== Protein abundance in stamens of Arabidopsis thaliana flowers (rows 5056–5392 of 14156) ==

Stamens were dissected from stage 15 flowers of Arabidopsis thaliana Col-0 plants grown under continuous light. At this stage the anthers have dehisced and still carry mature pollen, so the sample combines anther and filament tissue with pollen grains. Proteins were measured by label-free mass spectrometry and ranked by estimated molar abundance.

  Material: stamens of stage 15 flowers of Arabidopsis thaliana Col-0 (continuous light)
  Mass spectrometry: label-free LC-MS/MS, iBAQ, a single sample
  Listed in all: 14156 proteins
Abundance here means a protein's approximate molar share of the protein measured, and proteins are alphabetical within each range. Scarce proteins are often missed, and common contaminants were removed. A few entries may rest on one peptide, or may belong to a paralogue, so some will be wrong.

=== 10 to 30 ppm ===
ABC transporter G family member 1 (ABCG1); ABC transporter G family member 7 (ABCG7); Protein phosphatase 2C 56 (ABI1); Calcium-transporting ATPase 4, plasma membrane-type (ACA4); Actin-depolymerizing factor 4 (ADF4); Protein AE7 (AE7); AT-hook motif nuclear-localized protein 10 (AHL10); Histidine-containing phosphotransfer protein 3 (AHP3); PHD finger protein ALFIN-LIKE 6 (AL6); Alpha-1,2-mannosyltransferase ALG9 (ALG9).
Actin-related protein 3 (ARP3); RNA-binding (RRM/RBD/RNP motifs) family protein (At1g01080); Pentatricopeptide repeat-containing protein At1g02060, chloroplastic (At1g02060); (thale cress) hypothetical protein (At1g04780); FAM136A-like protein (DUF842) (At1g05730); Probable sugar phosphate/phosphate translocator At1g06470 (At1g06470); Uncharacterized protein (At1g07470); Trimethylguanosine synthase (DUF707) (At1g08040); GDSL esterase/lipase At1g09390 (At1g09390); Cytochrome C oxidase assembly factor (At1g10865).
Plant thionin family protein (At1g11572); NAD(P)-linked oxidoreductase superfamily protein (At1g14345); RING-type E3 ubiquitin transferase (At1g16760); 3-oxo-5-alpha-steroid 4-dehydrogenase (DUF1295) (At1g18180); Probable methyltransferase PMT28 (At1g19430); Transducin/WD40 repeat-like superfamily protein (At1g20540); 2-oxoisovalerate dehydrogenase subunit alpha 1, mitochondrial (At1g21400); AT1G27540; Integral membrane HRF1 family protein (At1g30890); MOSC domain-containing protein (At1g30910).
Uncharacterized protein (At1g33810); Probable protein phosphatase 2C 11 (At1g43900); BOS complex subunit TMEM147 (At1g47640); AT1G50950; At1g51540 (At1g51540); Ribosomal RNA-processing protein 43 (At1g60080); Putative transferase At1g60990, chloroplastic (At1g60990); Flavin-containing monooxygenase FMO GS-OX-like 4 (At1g62600); PLAC8 family protein (At1g63830); Plant/protein (At1g65900).
GDT1-like protein 5 (At1g68650); AT1G70480; phosphoglucomutase (alpha-D-glucose-1,6-bisphosphate-dependent) (At1g70820); At1g71350 (At1g71350); Translation initiation factor eIF2B subunit alpha (At1g72340); AT1G77420; AT1G79070; GLYI7 (At1g80160); Nucleic acid binding/RNA binding protein (At2g02570); At2g03505 (At2g03505).
Cytochrome oxidase complex assembly protein (At2g20390); (thale cress) hypothetical protein (At2g20920); NAD(P)-linked oxidoreductase superfamily protein (At2g21260); (thale cress) hypothetical protein (At2g25800); ARM repeat superfamily protein (At2g26780); SIT4 phosphatase-associated family protein (At2g28360); P-loop containing nucleoside triphosphate hydrolases superfamily protein (At2g30630); Glucose-induced degradation-like protein (At2g37680); KH domain-containing protein At2g38610 (At2g38610); Nucleotide-diphospho-sugar transferases superfamily protein (At2g39630).
Probable methyltransferase PMT23 (At2g40280); At2g40980 (At2g40980); Expressed protein (At2g42770); Phosphoenolpyruvate carboxylase family protein (At2g43180); Calcium-dependent phosphotriesterase superfamily protein (At2g47370); ECA1-like gametogenesis related family protein (At3g01328); AT3G03650 protein (At3g03650); (thale cress) hypothetical protein (At3g04710); Branched-chain-amino-acid aminotransferase-like protein 1 (At3g05190); F-actin-capping protein subunit alpha (At3g05520).
Flocculation protein (DUF1296) (At3g07660); Probable inactive receptor kinase At3g08680 (At3g08680); (thale cress) hypothetical protein (At3g09890); Heme-binding-like protein At3g10130, chloroplastic (At3g10130); (thale cress) hypothetical protein (At3g10210); Histidine-tRNA ligase (At3g10250); AT3G11450; Large ribosomal subunit protein uL10c (At3g12370); Defective in cullin neddylation protein (At3g12760); (thale cress) hypothetical protein (At3g17300).
(thale cress) hypothetical protein (At3g18580); SHSP domain-containing protein (At3g22530); SLH domain protein (At3g25680); Lysine ketoglutarate reductase trans-splicing protein (DUF707) (At3g27470); Glycine-rich protein (At3g29075); FAD/NAD(P)-binding oxidoreductase family protein (At3g44190); Water stress and hypersensitive response domain-containing protein (At3g44380); Exostosin GT47 domain-containing protein (At3g45400); Phosphatidate cytidylyltransferase, mitochondrial (At3g47630); At3g50390 (At3g50390).
(thale cress) hypothetical protein (At3g51580); Rhodanese/Cell cycle control phosphatase superfamily protein (At3g59780); Uncharacterized protein At4g01290 (At4g01290); non-specific serine/threonine protein kinase (At4g01330); AT4G02120; U1 small nuclear ribonucleoprotein C (At4g03120); Myosin heavy chain-like protein (At4g03620); Glutaredoxin-like protein (At4g08280); Molybdopterin synthase sulfur carrier subunit (At4g10100); Uncharacterized protein (At4g13180).
tRNA/rRNA methyltransferase SpoU type domain-containing protein (At4g15520); AT4G15960; Putative glycerol-3-phosphate transporter 4 (At4g17550); Ankyrin repeat family protein (At4g19150); Probable carboxylesterase SOBER1-like (At4g22300); Low temperature and salt responsive protein family (At4g28088); Core-2/I-branching beta-1,6-N-acetylglucosaminyltransferase family protein (At4g31350); Nucleoporin (At4g31570); Copper ion binding protein (At4g32610); Uncharacterized protein (At4g34380).
AT4G35700; RRM domain-containing protein (At4g36960); Protein misato homolog 1 (At4g37190); Haloacid dehalogenase-like hydrolase domain-containing protein At4g39970 (At4g39970); AT5G01430; LIMR family protein At5g01460 (At5g01460); PH domain-containing protein (At5g05710); ARM repeat superfamily protein (At5g06120); FAD-binding domain-containing protein (At5g11330); Probable methyltransferase PMT9 (At5g14430).
Plastidic glucose transporter 4 (At5g16150); Putative clathrin assembly protein At5g35200 (At5g35200); At5g38890 (At5g38890); Defensin-like protein 313 (At5g40155); AT5G40660; Zn-dependent exopeptidases superfamily protein (At5g42320); TOD1/MUCI70 glycosyltransferase-like domain-containing protein (At5g42660); Phosphatidylinositol-glycan biosynthesis class X-like protein (At5g46850); LOW PSII ACCUMULATION protein (DUF1995) (At5g48790); Pectin lyase-like superfamily protein (At5g49215).
Transport inhibitor response 1-like protein (At5g49980); (thale cress) hypothetical protein (At5g50030); AT5G50650; Exocyst subunit Exo70 family protein (At5g52340); Phosphoesterase (At5g58200); D-xylose-proton symporter-like 3, chloroplastic (At5g59250); Exocyst subunit Exo70 family protein (At5g59730); (thale cress) hypothetical protein (At5g62340); (thale cress) hypothetical protein (At5g64160); Probable sphingolipid transporter spinster homolog 2 (At5g64500).
PI-PLC X domain-containing protein At5g67130 (At5g67130); Transmembrane protein (DUF2215) (At5g67610); ATARLB1; Autophagy-related protein 18f (ATG18F); Cysteine protease ATG4b (ATG4B); RING-H2 finger protein ATL30 (ATL30); Bifunctional nuclease 1 (BBD1); Bet1-like SNARE 1-2 (BET12); Beta-adaptin-like protein C (BETAC-AD); Beta-galactosidase 12 (BGAL12).
Probable inactive beta-glucosidase 25 (BGLU25); Serine/threonine-protein kinase 12 (BHP); BTB/POZ and MATH domain-containing protein 3 (BPM3); Serine/threonine-protein kinase BSK3 (BSK3); Probable beta-D-xylosidase 5 (BXL5); Cinnamyl alcohol dehydrogenase 2 (CAD2); Calmodulin-binding transcription activator 2 (CAMTA2); Cell division control protein 48 homolog E (CDC48E); Cyclin-dependent kinase C-2 (CDKC-2); ISWI chromatin-remodeling complex ATPase CHR11 (CHR11).
Cation/H(+) antiporter 2 (CHX2); Polyadenylate-binding protein-interacting protein 4 (CID4); Casein kinase II subunit beta-1 (CKB1); Probable calcium-binding protein CML21 (CML21); Dephospho-CoA kinase (COAE); Calcium-dependent protein kinase 13 (CPK13); Calcium-dependent protein kinase 17 (CPK17); Putative cysteine-rich repeat secretory protein 61 (CRRSP61); Cellulose synthase-like protein D3 (CSLD3); Cellulose synthase-like protein G2 (CSLG2).
E3 ubiquitin-protein ligase CSU1 (CSU1); Carboxylesterase 20 (CXE20); Peptidyl-prolyl cis-trans isomerase CYP23 (CYP23); Cytochrome P450 71B2 (CYP71B2); Cytochrome P450 71B31 (CYP71B31); Cytochrome P450 81D1 (CYP81D1); Protein LUTEIN DEFICIENT 5, chloroplastic (CYP97A3); Cytochrome P450 97B3, chloroplastic (CYP97B3); Carotene epsilon-monooxygenase, chloroplastic (CYP97C1); Putative protease Do-like 14 (DEGP14).
Derlin-2.2 (DER2.2); Digalactosyldiacylglycerol synthase 2, chloroplastic (DGD2); Dof zinc finger protein DOF2.4 (DOF2.4); Dormancy-associated protein homolog 2 (DRMH2); Glycine--tRNA ligase, chloroplastic/mitochondrial 2 (EDD1); emb1303; EMB260; Protein ESSENTIAL FOR POTEXVIRUS ACCUMULATION 1 (EXA1); Long-chain-alcohol oxidase FAO3 (FAO3); Farnesylcysteine lyase (FCLY).
Signal recognition particle subunit SRP54, chloroplastic (FFC); Peptidyl-prolyl cis-trans isomerase FKBP20-2, chloroplastic (FKBP20-2); Peptidyl-prolyl cis-trans isomerase FKBP42 (FKBP42); 6-phosphofructo-2-kinase/fructose-2,6-bisphosphatase (FKFBP); Bifunctional fucokinase/GDP-fucose pyrophosphorylase (FKGP); Fasciclin-like arabinogalactan protein 16 (FLA16); Formiminotransferase cyclodeaminase-like protein (FTCD-L); ATP-dependent zinc metalloprotease FTSH 10, mitochondrial (FTSH10); Probable galacturonosyltransferase 4 (GAUT4); LanC-like protein GCL1 (GCL1).
Mannosyl-oligosaccharide glucosidase GCS1 (GCS1); Chaperone protein dnaJ GFA2, mitochondrial (GFA2); Indole-3-acetic acid-amido synthetase GH3.6 (GH3.6); GDP-mannose 4,6 dehydratase 1 (GMD1); Glutathione S-transferase U18 (GSTU18); Glutathione S-transferase U3 (GSTU3); DExH-box ATP-dependent RNA helicase DExH10 (HEN2); Bifunctional adenosine 5'-phosphosulfate phosphorylase/adenylylsulfatase HINT4 (HINT4); 1-(5-phosphoribosyl)-5-[(5-phosphoribosylamino)methylideneamino] imidazole-4-carboxamide isomerase HISN3, chloroplastic (HISN3); IAA-amino acid hydrolase ILR1-like 2 (ILL2).
Alkaline/neutral invertase E, chloroplastic (INVE); Protein IQ-DOMAIN 28 (IQD28); Protein KAKU4 (KAKU4); SNARE-interacting protein KEULE (KEU); SNF1-related protein kinase catalytic subunit alpha KIN11 (KIN11); La-related protein 1C (LARP1C); Long chain base biosynthesis protein 2b (LCB2b); U4/U6 small nuclear ribonucleoprotein PRP4-like protein (LIS); 1-acyl-sn-glycerol-3-phosphate acyltransferase LPAT1, chloroplastic (LPAT1); Lysophospholipid acyltransferase LPEAT1 (LPEAT1).
Sm-like protein LSM36B (LSM6B); [Fructose-bisphosphate aldolase]-lysine N-methyltransferase, chloroplastic (LSMT-L); Transcriptional corepressor LEUNIG_HOMOLOG (LUH); Mediator of RNA polymerase II transcription subunit 18 (MED18); Putative methylesterase 14, chloroplastic (MES14); Maltose excess protein 1, chloroplastic (MEX1); MLO-like protein 1 (MLO1); Pre-mRNA-splicing factor SPF27 homolog (MOS4); Mechanosensitive ion channel protein 10 (MSL10); N-terminal acetyltransferase B complex catalytic subunit NAA20 (NAA20).
N-terminal acetyltransferase B complex auxiliary subunit NAA25 (NAA25); NAC domain containing protein 52 (NAC052); Nucleobase-ascorbate transporter 3 (NAT3); Protein NETWORKED 2C (NET2C); Aquaporin NIP1-2 (NIP1-2); RNA-binding NOB1-like protein (NOB1); Protein NRT1/ PTR FAMILY 1.1 (NPF1.1); Protein NRT1/ PTR FAMILY 6.4 (NPF6.4); Regulatory protein NPR5 (NPR5); Metal transporter Nramp3 (NRAMP3).
NAP1-related protein 2 (NRP2); DNA-directed RNA polymerases II and V subunit 8A (NRPB8A); Nudix hydrolase 11 (NUDT11); Nuclear pore complex protein NUP43 (NUP43); Nuclear pore complex protein NUP54 (NUP54); O-fucosyltransferase 31 (OFUT31); Oxysterol-binding protein-related protein 1C (ORP1C); Hyperosmolality-gated Ca2+ permeable channel 1.8 (OSCA1.8); Glutamate--tRNA ligase, chloroplastic/mitochondrial (OVA3); Probable prolyl 4-hydroxylase 12 (P4H12).
Probable prolyl 4-hydroxylase 7 (P4H7); Protein IN CHLOROPLAST ATPASE BIOGENESIS, chloroplastic (PAB); N-(5'-phosphoribosyl)anthranilate isomerase 2, chloroplastic (PAI2); Protein unc-13 homolog (PATROL1); Pentatricopeptide repeat-containing protein At3g28660 (PCMP-E80); PLASMODESMATA CALLOSE-BINDING PROTEIN 3 (PDCB3); PWWP domain-containing protein 3 (PDP3); Peroxidase 50 (PER50); Putative proline-rich receptor-like protein kinase PERK6 (PERK6); Peroxisome biogenesis protein 5 (PEX5).
ATP-dependent 6-phosphofructokinase 6 (PFK6); CDP-diacylglycerol--glycerol-3-phosphate 3-phosphatidyltransferase 1, chloroplastic/mitochondrial (PGPS1); Protein PIN-LIKES 5 (PILS5); Probable aquaporin PIP2-5 (PIP2-5); Phosphatidylinositol 4-phosphate 5-kinase 5 (PIP5K5); Phospholipase A I (PLA1); Phospholipase D gamma 1 (PLDGAMMA1); Chloroplast processing peptidase (PLSP1); Probable pectinesterase/pectinesterase inhibitor 13 (PME13); Polyribonucleotide nucleotidyltransferase 1, chloroplastic (PNP1).
Probable transcription factor PosF21 (POSF21); Potassium transporter 7 (POT7); Probable protein phosphatase 2C 38 (PP2C38); Soluble inorganic pyrophosphatase 4 (PPA4); PRA1 family protein D (PRA1D); PRA1 family protein F3 (PRA1F3); U4/U6 small nuclear ribonucleoprotein Prp31 homolog (PRP31); Protein PTST homolog 3, chloroplastic (PTST); Vesicle-associated protein 4-1 (PVA41); Sulfhydryl oxidase 2 (QSOX2).
Protein RALF-like 1 (RALF1); Protein RALF-like 4 (RALFL4); Regulatory-associated protein of TOR 1 (RAPTOR1); RHOMBOID-like protein 2 (RBL2); Protein RDM16 (RDM16); Replication factor C subunit 2 (RFC2); DEAD-box ATP-dependent RNA helicase 12 (RH12); DEAD-box ATP-dependent RNA helicase 3, chloroplastic (RH3); Cytochrome b5 domain-containing protein RLF (RLF); Ribonuclease J (RNJ).
Large ribosomal subunit protein uL29c (RPL29); 26S proteasome non-ATPase regulatory subunit 7 homolog B (RPN8B); Small ribosomal subunit protein bS16m/bS16c (RPS16-2); Small ribosomal subunit protein bS18c (rps18); Serine/arginine-rich splicing factor RS2Z32 (RS2Z32); Serine/arginine-rich splicing factor RSZ22A (RSZ22A); Glycine-rich RNA-binding protein RZ1C (RZ1C); Phosphatidylinositol-3-phosphatase SAC1 (SAC1); Probable phosphoinositide phosphatase SAC9 (SAC9); Protein SEH1 (SEH1).
Sialyltransferase-like protein 1 (SIA1); Sialyltransferase-like protein 2 (SIA2); Structural maintenance of chromosomes protein 3 (SMC3); Paired amphipathic helix protein Sin3-like 6 (SNL6); Protein SUPPRESSOR OF QUENCHING 1, chloroplastic (SOQ1); Guanine nucleotide exchange factor SPIKE 1 (SPK1); Signal peptide peptidase-like 1 (SPPL1); Signal peptide peptidase-like 5 (SPPL5); Serine/threonine-protein kinase SRK2D (SRK2D); Protein STRICTOSIDINE SYNTHASE-LIKE 7 (SSL7).
Syntaxin-121 (SYP121); Syntaxin-52 (SYP52); Sec-independent protein translocase protein TATA, chloroplastic (TATA); Protein trichome birefringence-like 18 (TBL18); TOM1-like protein 6 (TOL6); Mitochondrial import receptor subunit TOM20-4 (TOM20-4); Mitochondrial import receptor subunit TOM7-1 (TOM7-1); Topless-related protein 1 (TPR1); Alpha,alpha-trehalose-phosphate synthase [UDP-forming] 1 (TPS1); UDP-glycosyltransferase TURAN (TUN).
Ubiquitin-like protein 5 (UBL5); Oligouridylate-binding protein 1B (UBP1B); UDP-glucose 4-epimerase 2 (UGE2); UDP-glycosyltransferase 79B2 (UGT79B2); UDP-glycosyltransferase 91A1 (UGT91A1); Probable UMP-CMP kinase 1 (UMK1); Urease (URE); UDP-galactose/UDP-glucose transporter 3 (UTR3); UDP-glucuronic acid decarboxylase 6 (UXS6); Vesicle-associated membrane protein 722 (VAMP722).
Violaxanthin de-epoxidase, chloroplastic (VDE1); Vacuolar protein sorting-associated protein 35B (VPS35B); Vacuolar protein-sorting-associated protein 37 homolog 1 (VPS37-1); Vacuolar protein sorting-associated protein 9A (VPS9A); Putative white-brown complex homolog protein 30 (WBC30); Ycf3-interacting protein 1, chloroplastic (Y3IP1); Zinc finger CCCH domain-containing protein 63 (ZFWD2).